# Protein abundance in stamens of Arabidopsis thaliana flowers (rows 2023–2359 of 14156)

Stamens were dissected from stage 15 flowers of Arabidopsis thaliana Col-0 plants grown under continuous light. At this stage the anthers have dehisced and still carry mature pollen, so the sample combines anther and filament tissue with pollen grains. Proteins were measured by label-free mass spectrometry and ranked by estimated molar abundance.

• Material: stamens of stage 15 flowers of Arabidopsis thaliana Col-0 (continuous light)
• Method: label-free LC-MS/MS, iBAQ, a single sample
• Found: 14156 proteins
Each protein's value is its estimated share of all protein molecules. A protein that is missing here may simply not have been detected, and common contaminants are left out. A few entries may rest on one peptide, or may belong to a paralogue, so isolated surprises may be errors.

2023. AT1G42470 | 84 ppm
2024. At4g09750 (NAD(P)-binding Rossmann-fold superfamily protein) | 83 ppm
2025. PAO (Pheophorbide a oxygenase, chloroplastic) | 83 ppm
2026. At3g04600 (Tryptophan--tRNA ligase, cytoplasmic) | 83 ppm
2027. CSY5 (Citrate synthase 5, mitochondrial) | 83 ppm
2028. NPF2.13 (Protein NRT1/ PTR FAMILY 2.13) | 83 ppm
2029. RD19C (Probable cysteine protease RD19C) | 83 ppm
2030. DWF5 (7-dehydrocholesterol reductase) | 83 ppm
2031. At2g05830 (Methylthioribose-1-phosphate isomerase) | 83 ppm
2032. CXE18 (Probable carboxylesterase 18) | 83 ppm
2033. PAP12 (Fe(3+)-Zn(2+) purple acid phosphatase 12) | 83 ppm
2034. PGLP2 (Phosphoglycolate phosphatase 2) | 83 ppm
2035. At5g62930 (GDSL esterase/lipase At5g62930) | 83 ppm
2036. At3g02200 (Eukaryotic translation initiation factor 3 subunit M) | 83 ppm
2037. SBT3.13 (Subtilisin-like protease SBT3.13) | 83 ppm
2038. PDIL1-3 (Protein disulfide isomerase-like 1-3) | 82 ppm
2039. STR9 (Rhodanese-like domain-containing protein 9, chloroplastic) | 82 ppm
2040. KPNB1 (Importin subunit beta-1) | 82 ppm
2041. At4g18030 (Probable methyltransferase PMT14) | 82 ppm
2042. SMT1 (Cycloartenol-C-24-methyltransferase) | 82 ppm
2043. At4g14360 (Probable methyltransferase PMT3) | 82 ppm
2044. MDAR4 (Monodehydroascorbate reductase 4, peroxisomal) | 82 ppm
2045. At3g47590 (Alpha/beta-Hydrolases superfamily protein) | 82 ppm
2046. HOP1 (Hsp70-Hsp90 organizing protein 1) | 82 ppm
2047. TBL40 (Protein trichome birefringence-like 40) | 82 ppm
2048. FIP1 (GEM-like protein 1) | 82 ppm
2049. GNAT8 (GCN5-related N-acetyltransferase 8) | 82 ppm
2050. MCCA (Methylcrotonoyl-CoA carboxylase subunit alpha, mitochondrial) | 82 ppm
2051. UGT75D1 (UDP-glycosyltransferase 75D1) | 82 ppm
2052. PRA1B2 (PRA1 family protein B2) | 82 ppm
2053. AT4G14420 | 82 ppm
2054. At3g59840 (Allyl alcohol dehydrogenase-like protein) | 82 ppm
2055. At5g04420 (Acyl-CoA-binding domain-containing protein) | 81 ppm
2056. TUBB9 (Tubulin beta-9 chain) | 81 ppm
2057. CYP74A (Allene oxide synthase, chloroplastic) | 81 ppm
2058. PXG4 (Probable peroxygenase 4) | 81 ppm
2059. At5g53850 (Probable bifunctional methylthioribulose-1-phosphate dehydratase/enolase-phosphatase E1) | 81 ppm
2060. RPL36AA (Large ribosomal subunit protein eL42z/eL42y) | 81 ppm
2061. At5g10780 (ER membrane protein complex subunit 4) | 81 ppm
2062. At1g49140 (NADH dehydrogenase [ubiquinone] 1 beta subcomplex subunit 10-A) | 81 ppm
2063. At4g32130 (ER membrane protein complex subunit 7 homolog) | 81 ppm
2064. APT3 (Adenine phosphoribosyltransferase 3) | 81 ppm
2065. FTSH5 (ATP-dependent zinc metalloprotease FTSH 5, chloroplastic) | 81 ppm
2066. At2g35040 (MGS-like domain-containing protein) | 81 ppm
2067. At5g13030 (Selenoprotein O) | 81 ppm
2068. At5g24710 (Uncharacterized protein At5g24710) | 81 ppm
2069. At1g54530 (EF-hand domain-containing protein) | 81 ppm
2070. GSTU13 (Glutathione S-transferase U13) | 81 ppm
2071. At3g27200 (At3g27200) | 81 ppm
2072. ABCI21 (ABC transporter I family member 21) | 81 ppm
2073. VAMP713 (Vesicle-associated membrane protein 713) | 81 ppm
2074. UGE5 (UDP-glucose 4-epimerase 5) | 80 ppm
2075. NRP1 (NAP1-related protein 1) | 80 ppm
2076. FAB2 (Stearoyl-[acyl-carrier-protein] 9-desaturase 7, chloroplastic) | 80 ppm
2077. KIN10 (SNF1-related protein kinase catalytic subunit alpha KIN10) | 80 ppm
2078. ARAC1 (Rac-like GTP-binding protein ARAC1) | 80 ppm
2079. SEC221 (25.3 kDa vesicle transport protein SEC22-1) | 80 ppm
2080. SPS2 (Probable sucrose-phosphate synthase 2) | 80 ppm
2081. ERDJ2A (DnaJ protein ERDJ2A) | 80 ppm
2082. MAGO (Protein mago nashi homolog) | 80 ppm
2083. AXS1 (UDP-D-apiose/UDP-D-xylose synthase 1) | 80 ppm
2084. AP4M (AP-4 complex subunit mu) | 80 ppm
2085. EIF2B (Eukaryotic translation initiation factor 2 subunit beta) | 80 ppm
2086. DHAR3 (Glutathione S-transferase DHAR3, chloroplastic) | 80 ppm
2087. RNS2 (Ribonuclease 2) | 80 ppm
2088. VPS26B (Vacuolar protein sorting-associated protein 26B) | 80 ppm
2089. GSTU7 (Glutathione S-transferase U7) | 79 ppm
2090. PMK (Phosphomevalonate kinase, peroxisomal) | 79 ppm
2091. HLB1 (Protein HLB1) | 79 ppm
2092. At2g20690 (Riboflavin synthase) | 79 ppm
2093. At3g56130 (Lipoyl-binding domain-containing protein) | 79 ppm
2094. PFD2 (Prefoldin subunit 2) | 79 ppm
2095. At2g27680 (At2g27680/F15K20.22) | 79 ppm
2096. RPL1 (Large ribosomal subunit protein uL1c) | 79 ppm
2097. OVA9 (Glutamine--tRNA ligase, cytoplasmic) | 79 ppm
2098. HPD (4-hydroxyphenylpyruvate dioxygenase) | 79 ppm
2099. HPR (Glycerate dehydrogenase HPR, peroxisomal) | 79 ppm
2100. At2g40730 (CTEXP) | 79 ppm
2101. AT3G52230 | 79 ppm
2102. BSK1 (Serine/threonine-protein kinase BSK1) | 79 ppm
2103. RER3 (Protein RETICULATA-RELATED 3, chloroplastic) | 79 ppm
2104. At1g72020 (TonB-dependent heme receptor A) | 79 ppm
2105. P4H9 (Probable prolyl 4-hydroxylase 9) | 79 ppm
2106. ECI2 (Enoyl-CoA delta isomerase 2, peroxisomal) | 79 ppm
2107. At3g02480 (Stress-induced protein KIN2-like) | 79 ppm
2108. SGT1B (Protein SGT1 homolog B) | 79 ppm
2109. At2g20490 (H/ACA ribonucleoprotein complex subunit 3-like protein) | 79 ppm
2110. At3g07090 (AT3G07090 protein) | 79 ppm
2111. AT5G19290 | 79 ppm
2112. At2g47380 (Probable cytochrome c oxidase subunit 5C-1) | 79 ppm
2113. ISU1 (Iron-sulfur cluster assembly protein 1) | 78 ppm
2114. SYT5 (Synaptotagmin-5) | 78 ppm
2115. XTH23 (Probable xyloglucan endotransglucosylase/hydrolase protein 23) | 78 ppm
2116. TL17 (Thylakoid lumenal 17.4 kDa protein, chloroplastic) | 78 ppm
2117. PSBO2 (Oxygen-evolving enhancer protein 1-2, chloroplastic) | 78 ppm
2118. FLK (Flowering locus K homology domain) | 78 ppm
2119. At1g58430 (GDSL esterase/lipase At1g58430) | 78 ppm
2120. RPL35AB (Large ribosomal subunit protein eL33z) | 78 ppm
2121. At3g06035 (Uncharacterized GPI-anchored protein At3g06035) | 78 ppm
2122. AP1M2 (AP-1 complex subunit mu-2) | 78 ppm
2123. At1g55160 (WAS/WASL-interacting family protein) | 77 ppm
2124. At5g44720 ((thale cress) hypothetical protein) | 77 ppm
2125. SOT16 (Cytosolic sulfotransferase 16) | 77 ppm
2126. SOT18 (Cytosolic sulfotransferase 18) | 77 ppm
2127. CURT1A (Protein CURVATURE THYLAKOID 1A, chloroplastic) | 77 ppm
2128. At3g04830 (ER membrane protein complex subunit 2) | 77 ppm
2129. BGLU40 (Beta-glucosidase 40) | 77 ppm
2130. HON5 | 77 ppm
2131. At1g24050 (At1g24050/T23E23_11) | 77 ppm
2132. DIT2-1 (Dicarboxylate transporter 2.1, chloroplastic) | 77 ppm
2133. CKA4 (Casein kinase II subunit alpha-4, chloroplastic) | 77 ppm
2134. At5g23890 (AT5G23890 protein) | 77 ppm
2135. CYP21-4 (Peptidyl-prolyl cis-trans isomerase CYP21-4) | 77 ppm
2136. GPAT6 (Glycerol-3-phosphate 2-O-acyltransferase 6) | 77 ppm
2137. PH1 (Pleckstrin homology domain-containing protein 1) | 77 ppm
2138. DRT102 (DNA damage-repair/toleration protein DRT102) | 77 ppm
2139. At1g15470 (Serine-threonine kinase receptor-associated protein) | 77 ppm
2140. RZ1A (Glycine-rich RNA-binding protein RZ1A) | 77 ppm
2141. PSAG (Photosystem I reaction center subunit V, chloroplastic) | 77 ppm
2142. At5g27760 ((thale cress) hypothetical protein) | 77 ppm
2143. At5g02050 (At5g02050) | 77 ppm
2144. AT5G36210 | 77 ppm
2145. At3g02880 (Probable inactive receptor kinase At3g02880) | 77 ppm
2146. At1g79990 (Coatomer subunit beta'-1) | 77 ppm
2147. PXG5 (Probable peroxygenase 5) | 77 ppm
2148. PUR5 (Phosphoribosylformylglycinamidine cyclo-ligase, chloroplastic) | 77 ppm
2149. GER1 (GDP-L-fucose synthase 1) | 77 ppm
2150. At4g33640 (Costars family protein At4g33640) | 77 ppm
2151. LPAT2 (1-acyl-sn-glycerol-3-phosphate acyltransferase 2) | 77 ppm
2152. PDAT1 (Phospholipid:diacylglycerol acyltransferase 1) | 77 ppm
2153. ETFB (Electron transfer flavoprotein subunit beta, mitochondrial) | 77 ppm
2154. ASN2 (Asparagine synthetase [glutamine-hydrolyzing] 2) | 76 ppm
2155. At1g53760 ((thale cress) hypothetical protein) | 76 ppm
2156. HIR1 (Hypersensitive-induced response protein 1) | 76 ppm
2157. ABCB19 (ABC transporter B family member 19) | 76 ppm
2158. BCAT3 (Branched-chain-amino-acid aminotransferase 3, chloroplastic) | 76 ppm
2159. CAD7 (Cinnamyl alcohol dehydrogenase 7) | 76 ppm
2160. KAT1 (3-ketoacyl-CoA thiolase 1, peroxisomal) | 76 ppm
2161. TFCA (Tubulin-folding cofactor A) | 76 ppm
2162. TIM8 (Mitochondrial import inner membrane translocase subunit TIM8) | 76 ppm
2163. At1g33490 (E3 ubiquitin-protein ligase) | 76 ppm
2164. RPL9D (Large ribosomal subunit protein uL6x) | 76 ppm
2165. ALPHAC-AD (AP-2 complex subunit alpha-2) | 76 ppm
2166. FDH (3-ketoacyl-CoA synthase 10) | 76 ppm
2167. SS1 (Starch synthase 1, chloroplastic/amyloplastic) | 76 ppm
2168. PDIL5-3 (Protein disulfide-isomerase 5-3) | 76 ppm
2169. FXG1 (Alpha-L-fucosidase 3) | 76 ppm
2170. AT3G61820 | 76 ppm
2171. At4g26870 (Aspartate--tRNA ligase 1, cytoplasmic) | 76 ppm
2172. At3g62820 (Pectinesterase inhibitor domain-containing protein) | 76 ppm
2173. RTNLB4 (Reticulon-like protein B4) | 76 ppm
2174. PAP17 (Purple acid phosphatase 17) | 76 ppm
2175. VCS (Enhancer of mRNA-decapping protein 4) | 75 ppm
2176. PDIL5-1 (Protein disulfide-isomerase 5-1) | 75 ppm
2177. RPS15AD (Small ribosomal subunit protein uS8x) | 75 ppm
2178. ARP2 (Large ribosomal subunit protein uL3y) | 75 ppm
2179. ACR11 (ACT domain-containing protein ACR11) | 75 ppm
2180. At1g29040 (50S ribosomal protein L34) | 75 ppm
2181. PER2 | 75 ppm
2182. WLIM1 (LIM domain-containing protein WLIM1) | 75 ppm
2183. ABCC14 (ABC transporter C family member 14) | 75 ppm
2184. MBD10 (Methyl-CpG-binding domain-containing protein 10) | 75 ppm
2185. RPS6A (Small ribosomal subunit protein eS6z) | 75 ppm
2186. FPS1 (Farnesyl pyrophosphate synthase 1, mitochondrial) | 75 ppm
2187. AP3BA (AP3-complex subunit beta-A) | 75 ppm
2188. PME32 (Probable pectinesterase/pectinesterase inhibitor 32) | 75 ppm
2189. FT (Protein FLOWERING LOCUS T) | 75 ppm
2190. RPL24A (Large ribosomal subunit protein eL24z) | 75 ppm
2191. At1g70540 (Uncharacterized protein At1g70540) | 75 ppm
2192. CML28 (Probable calcium-binding protein CML28) | 75 ppm
2193. At4g14100 (Uncharacterized protein At4g14100) | 74 ppm
2194. LIGB (Extradiol ring-cleavage dioxygenase) | 74 ppm
2195. At2g33410 (RRM domain-containing protein) | 74 ppm
2196. At1g22280 (Probable protein phosphatase 2C 9) | 74 ppm
2197. At1g23670 (OBP32pep protein, putative (DUF220)) | 74 ppm
2198. APL3 (Glucose-1-phosphate adenylyltransferase large subunit 3, chloroplastic) | 74 ppm
2199. At5g14910 (AT5g14910/F2G14_30) | 74 ppm
2200. CHS (Chalcone synthase) | 74 ppm
2201. RH8 (DEAD-box ATP-dependent RNA helicase 8) | 74 ppm
2202. JAL5 (Jacalin-related lectin 5) | 74 ppm
2203. GEM (GLABRA2 expression modulator) | 74 ppm
2204. At1g23500 (GDSL esterase/lipase At1g23500) | 74 ppm
2205. At4g38040 (AT4G38040 protein) | 74 ppm
2206. PMEI6 (Pectinesterase inhibitor 6) | 74 ppm
2207. GAUT7 (Probable galacturonosyltransferase 7) | 74 ppm
2208. GSL-OH (Probable 2-oxoacid dependent dioxygenase) | 74 ppm
2209. CLO (110 kDa U5 small nuclear ribonucleoprotein component CLO) | 74 ppm
2210. EMB1241 | 74 ppm
2211. CLC-C (Chloride channel protein CLC-c) | 73 ppm
2212. DIT1 (Dicarboxylate transporter 1, chloroplastic) | 73 ppm
2213. MCCB (Methylcrotonoyl-CoA carboxylase beta chain, mitochondrial) | 73 ppm
2214. AT3G53080 | 73 ppm
2215. HIPP26 (Heavy metal-associated isoprenylated plant protein 26) | 73 ppm
2216. MET1 (Protein MET1, chloroplastic) | 73 ppm
2217. COR15A (Protein COLD-REGULATED 15A, chloroplastic) | 73 ppm
2218. FTIP4 (FT-interacting protein 4) | 73 ppm
2219. LOX6 (Lipoxygenase 6, chloroplastic) | 73 ppm
2220. FER4 (Ferritin-4, chloroplastic) | 73 ppm
2221. P58IPK (DnaJ protein P58IPK homolog) | 73 ppm
2222. PNSB3 (Photosynthetic NDH subunit of subcomplex B 3, chloroplastic) | 73 ppm
2223. BASS2 (Sodium/pyruvate cotransporter BASS2, chloroplastic) | 73 ppm
2224. SCRL27 (Defensin-like protein 229) | 73 ppm
2225. C50 (Chaperone protein dnaJ 50) | 73 ppm
2226. DCI1 (Delta(3,5)-Delta(2,4)-dienoyl-CoA isomerase, peroxisomal) | 73 ppm
2227. At4g13710 (Probable pectate lyase 15) | 72 ppm
2228. GAE1 (UDP-glucuronate 4-epimerase 1) | 72 ppm
2229. SBT5.6 (Subtilisin-like protease SBT5.6) | 72 ppm
2230. At1g60070 (AP-1 complex subunit gamma-2) | 72 ppm
2231. At2g34460 (Uncharacterized protein At2g34460, chloroplastic) | 72 ppm
2232. At3g05150 (Sugar transporter ERD6-like 8) | 72 ppm
2233. SH3P2 (SH3 domain-containing protein 2) | 72 ppm
2234. BIG5 (Brefeldin A-inhibited guanine nucleotide-exchange protein 5) | 72 ppm
2235. At4g26390 (Probable pyruvate kinase, cytosolic isozyme) | 72 ppm
2236. DXR (1-deoxy-D-xylulose 5-phosphate reductoisomerase, chloroplastic) | 72 ppm
2237. FLS1 (Flavonol synthase/flavanone 3-hydroxylase) | 72 ppm
2238. FAHD1 (Oxaloacetate tautomerase FAHD1, mitochondrial) | 72 ppm
2239. At2g47970 (NPL4-like protein 2) | 72 ppm
2240. CRRSP29 (Cysteine-rich repeat secretory protein 29) | 72 ppm
2241. At3g14380 (CASP-like protein 2A2) | 72 ppm
2242. ECR1 (NEDD8-activating enzyme E1 catalytic subunit) | 72 ppm
2243. RABF2B (Ras-related protein RABF2b) | 72 ppm
2244. At1g44835 (YbaK/aminoacyl-tRNA synthetase-associated domain-containing protein) | 72 ppm
2245. At1g51240 (F11M15.10 protein) | 72 ppm
2246. COR15B (Protein COLD-REGULATED 15B, chloroplastic) | 72 ppm
2247. RHIP1 (RGS1-HXK1-interacting protein 1) | 71 ppm
2248. CAND7 (Protein CANDIDATE G-PROTEIN COUPLED RECEPTOR 7) | 71 ppm
2249. LHCA4 (Chlorophyll a-b binding protein 4, chloroplastic) | 71 ppm
2250. At3g62530 (Uncharacterized protein At3g62530) | 71 ppm
2251. UGT74B1 (UDP-glycosyltransferase 74B1) | 71 ppm
2252. DHS1 (Phospho-2-dehydro-3-deoxyheptonate aldolase 1, chloroplastic) | 71 ppm
2253. AT5G08540 | 71 ppm
2254. ATSEH | 71 ppm
2255. EIF(ISO)4E (Eukaryotic translation initiation factor isoform 4E) | 71 ppm
2256. DRG3 (Developmentally-regulated G-protein 3) | 71 ppm
2257. RS41 (Serine/arginine-rich splicing factor RS41) | 71 ppm
2258. AMY3 (Alpha-amylase 3, chloroplastic) | 71 ppm
2259. At1g63010 (SPX domain-containing membrane protein At1g63010) | 71 ppm
2260. CK1 (Probable choline kinase 1) | 71 ppm
2261. At5g17530 (phosphoglucomutase (alpha-D-glucose-1,6-bisphosphate-dependent)) | 71 ppm
2262. TIM44-2 (Mitochondrial import inner membrane translocase subunit TIM44-2) | 71 ppm
2263. AGAL1 (Alpha-galactosidase 1) | 71 ppm
2264. BXL3 (Beta-D-xylosidase 3) | 71 ppm
2265. CHC1 (Clathrin heavy chain 1) | 70 ppm
2266. NAP1;1 (Nucleosome assembly protein 1;1) | 70 ppm
2267. RTNLB5 (Reticulon-like protein B5) | 70 ppm
2268. AT1G51400 | 70 ppm
2269. S40-1 (Protein S40-1) | 70 ppm
2270. PER31 (Peroxidase 31) | 70 ppm
2271. GRF5 (14-3-3-like protein GF14 upsilon) | 70 ppm
2272. At4g40042 (Signal peptidase complex subunit 1) | 70 ppm
2273. At2g28440 (En/Spm-like transposon protein) | 70 ppm
2274. CHI1 (Chalcone--flavanone isomerase 1) | 70 ppm
2275. FAX3 (Protein FATTY ACID EXPORT 3, chloroplastic) | 70 ppm
2276. At5g28040 (Probable transcription factor At5g28040) | 70 ppm
2277. UGT92A1 (UDP-glycosyltransferase 92A1) | 70 ppm
2278. At5g01210 (AT5g01210/F7J8_190) | 70 ppm
2279. PP2A1 (Serine/threonine-protein phosphatase PP2A-1 catalytic subunit) | 70 ppm
2280. AGT1 (Serine--glyoxylate aminotransferase) | 70 ppm
2281. At2g42310 (Uncharacterized protein) | 70 ppm
2282. MAP2B (Methionine aminopeptidase 2B) | 70 ppm
2283. At4g32260 (ATPase b'-subunit) | 70 ppm
2284. DRP1B (Phragmoplastin DRP1B) | 70 ppm
2285. AT1G19140 | 70 ppm
2286. PEX4 (Protein PEROXIN-4) | 70 ppm
2287. DPE1 (4-alpha-glucanotransferase DPE1, chloroplastic/amyloplastic) | 69 ppm
2288. At3g07320 (glucan endo-1,3-beta-D-glucosidase) | 69 ppm
2289. RDL3 (Probable cysteine protease RDL3) | 69 ppm
2290. AT4G29260 | 69 ppm
2291. At2g45060 (Alanine-tRNA ligase) | 69 ppm
2292. At3g19010 (Fe2OG dioxygenase domain-containing protein) | 69 ppm
2293. BRR2A (DExH-box ATP-dependent RNA helicase DExH12) | 69 ppm
2294. ATPD (ATP synthase subunit delta, chloroplastic) | 69 ppm
2295. VLN4 (Villin-4) | 69 ppm
2296. ARGAH1 (Arginase 1, mitochondrial) | 69 ppm
2297. PER40 (Peroxidase 40) | 69 ppm
2298. GRXS17 (Monothiol glutaredoxin-S17) | 69 ppm
2299. At5g47570 (NADH dehydrogenase [ubiquinone] 1 beta subcomplex subunit 8, mitochondrial) | 69 ppm
2300. PDIL5-4 (Protein disulfide-isomerase 5-4) | 69 ppm
2301. CYC1-2 (Cytochrome c1 2, heme protein, mitochondrial) | 69 ppm
2302. At2g30720 (Uncharacterized protein At2g30720) | 69 ppm
2303. UGT72B1 (UDP-glycosyltransferase 72B1) | 69 ppm
2304. ABCC1 (ABC transporter C family member 1) | 69 ppm
2305. At1g52600 (Signal peptidase complex catalytic subunit SEC11) | 68 ppm
2306. CHLI1 (Magnesium-chelatase subunit ChlI-1, chloroplastic) | 68 ppm
2307. RANBP1C (Ran-binding protein 1 homolog c) | 68 ppm
2308. LPCAT1 (Lysophospholipid acyltransferase 1) | 68 ppm
2309. MS3 (5-methyltetrahydropteroyltriglutamate--homocysteine methyltransferase 3, chloroplastic) | 68 ppm
2310. DAAT (D-amino-acid transaminase, chloroplastic) | 68 ppm
2311. UBC4 (Ubiquitin-conjugating enzyme E2 4) | 68 ppm
2312. At3g02770 (Putative 4-hydroxy-4-methyl-2-oxoglutarate aldolase 1) | 68 ppm
2313. PAP25 (Purple acid phosphatase 25) | 68 ppm
2314. UREG (Urease accessory protein G) | 68 ppm
2315. At4g24780 (Probable pectate lyase 18) | 68 ppm
2316. SPH3 (S-protein homolog 3) | 68 ppm
2317. NUDT16 (Nudix hydrolase 16, mitochondrial) | 68 ppm
2318. At4g30600 (AT4g30600/F17I23_60) | 68 ppm
2319. At1g43190 (Polypyrimidine tract-binding protein homolog 3) | 68 ppm
2320. CYS5 (Cysteine proteinase inhibitor 5) | 68 ppm
2321. DDB1A (DNA damage-binding protein 1a) | 68 ppm
2322. At1g61730 (Probable transcription factor At1g61730) | 68 ppm
2323. LACS2 (Long chain acyl-CoA synthetase 2) | 68 ppm
2324. At5g19485 (Translation initiation factor eIF2B subunit gamma) | 68 ppm
2325. NTRC (NADPH-dependent thioredoxin reductase 3) | 68 ppm
2326. RABG3C (Ras-related protein RABG3c) | 68 ppm
2327. PK (Pyridoxal kinase) | 68 ppm
2328. ACC1 (Acetyl-CoA carboxylase 1) | 68 ppm
2329. PAF2 (Proteasome subunit alpha type-1-B) | 68 ppm
2330. PFP-ALPHA1 (Pyrophosphate--fructose 6-phosphate 1-phosphotransferase subunit alpha 1) | 68 ppm
2331. At1g63660 (GMP synthase [glutamine-hydrolyzing]) | 68 ppm
2332. At4g20830 (Berberine bridge enzyme-like 19) | 67 ppm
2333. ISPD (2-C-methyl-D-erythritol 4-phosphate cytidylyltransferase, chloroplastic) | 67 ppm
2334. PME44 (Probable pectinesterase/pectinesterase inhibitor 44) | 67 ppm
2335. AARE (Acylamino-acid-releasing enzyme) | 67 ppm
2336. ABCI6 (ABC transporter I family member 6, chloroplastic) | 67 ppm
2337. At4g34920 (Phosphatidylinositol-specific phospholipase C X domain-containing protein) | 67 ppm
2338. At4g04200 (Signal peptidase complex subunit 2) | 67 ppm
2339. AOR (NADPH-dependent alkenal/one oxidoreductase, chloroplastic) | 67 ppm
2340. AT5G43960 | 67 ppm
2341. CBSCBSPB4 | 67 ppm
2342. RPP2B (Large ribosomal subunit protein P2y) | 67 ppm
2343. At3g44620 (acid phosphatase) | 67 ppm
2344. CSP2 (Cold shock protein 2) | 67 ppm
2345. PP2AA3 (Serine/threonine-protein phosphatase 2A 65 kDa regulatory subunit A gamma isoform) | 67 ppm
2346. CAR10 (Protein C2-DOMAIN ABA-RELATED 10) | 67 ppm
2347. ENH1 | 67 ppm
2348. SMD1A (Small nuclear ribonucleoprotein SmD1a) | 67 ppm
2349. PGD1 (6-phosphogluconate dehydrogenase, decarboxylating 1, chloroplastic) | 67 ppm
2350. rpl16 (Large ribosomal subunit protein uL16c) | 67 ppm
2351. PPC3 (Phosphoenolpyruvate carboxylase 3) | 67 ppm
2352. At5g15640 (Mitochondrial substrate carrier family protein) | 67 ppm
2353. YSL7 (Probable metal-nicotianamine transporter YSL7) | 67 ppm
2354. BXL6 (Probable beta-D-xylosidase 6) | 66 ppm
2355. LYM2 (LysM domain-containing GPI-anchored protein 2) | 66 ppm
2356. At5g49555 (Pyridine nucleotide-disulfide oxidoreductase domain-containing protein 2) | 66 ppm
2357. At5g13140 (Pollen Ole e 1 allergen and extensin family protein) | 66 ppm
2358. At2g31725 ((thale cress) hypothetical protein) | 66 ppm
2359. BOR4 (Boron transporter 4) | 66 ppm